Title: TG 20:4_33:1

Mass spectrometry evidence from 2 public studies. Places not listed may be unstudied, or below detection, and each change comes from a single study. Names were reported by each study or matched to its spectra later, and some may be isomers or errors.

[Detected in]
  breast cancer cell lines (Homo sapiens)	1 study
  EO771 cells (Mus musculus)	1 study

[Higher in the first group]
  palmitoleic acid (5 µM, 2 days) vs DMSO — mouse EO771 breast cancer cells — 1.6x (n=3)